Title: Lipidome of sheep adipocytes after shRNA knockdown of ACSL1

Preadipocytes from Small-tailed Han sheep were transfected with either an shRNA against ACSL1 or a non-targeting control shRNA, then differentiated into mature adipocytes for 8 days before lipid extraction. Long-chain acyl-CoA synthetase 1 (ACSL1) converts long-chain fatty acids into acyl-CoAs, which feed both triglyceride synthesis and mitochondrial fatty acid oxidation. The shRNA targets a sequence shared by both known ACSL1 transcript variants, so both are knocked down.

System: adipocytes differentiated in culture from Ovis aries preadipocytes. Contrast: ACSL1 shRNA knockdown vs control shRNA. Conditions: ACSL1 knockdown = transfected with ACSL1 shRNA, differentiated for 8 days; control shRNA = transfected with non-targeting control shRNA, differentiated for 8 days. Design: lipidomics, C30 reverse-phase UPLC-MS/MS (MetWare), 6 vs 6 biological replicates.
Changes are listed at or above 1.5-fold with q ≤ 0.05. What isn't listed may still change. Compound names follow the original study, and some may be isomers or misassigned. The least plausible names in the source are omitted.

Of 151 compounds compared, 1 was higher and 13 lower in “ACSL1 knockdown” than in “control shRNA”.

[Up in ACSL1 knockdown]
- LPE 18:2: 1.7-fold, 6/6 agree

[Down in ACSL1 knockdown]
- CAR 14:1: 3.9-fold, 6/6 agree
- CAR 16:1: 2.9-fold, 6/6 agree
- CAR 14:0: 2.3-fold, 6/6 agree
- TG 16:0_16:1_18:2: 2.2-fold, 6/6 agree
- TG 14:0_18:1_18:2: 2.1-fold, 5/5 agree
- TG 18:0_18:1_18:2: 1.9-fold, 5/5 agree
- TG 14:0_18:1_18:1: 1.9-fold, 6/6 agree
- TG 18:0_18:1_18:1: 1.9-fold, 6/6 agree
- TG 14:0_16:1_18:1: 1.8-fold, 6/6 agree
- Coenzyme Q10: 1.7-fold, 5/6 agree
- TG 16:0_16:1_18:1: 1.7-fold, 6/6 agree
- CE 18:1: 1.6-fold, 6/6 agree
- TG 16:0_16:1_16:1: 1.5-fold, 6/6 agree

Most of the lipids that fall are triglycerides built from 14- to 18-carbon acyl chains, together with the acylcarnitines CAR 14:0, 14:1 and 16:1. This fits a reduced supply of acyl-CoA from ACSL1 for both storage and transport into mitochondria. A single shRNA was used, so off-target effects cannot be excluded.